S-Allylcysteine

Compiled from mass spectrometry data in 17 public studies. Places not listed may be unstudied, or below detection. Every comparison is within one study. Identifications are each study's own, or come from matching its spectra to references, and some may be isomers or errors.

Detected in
- blood plasma (Homo sapiens) [10 studies]
- blood serum (Homo sapiens) [6 studies]
- urine (Homo sapiens) [1 study]
- breast milk (Homo sapiens) [1 study]

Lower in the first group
- ultra-processed diet vs unprocessed diet (2 weeks each, crossover), in fasting blood plasma of adults in an inpatient feeding trial: 2.8-fold (n=20)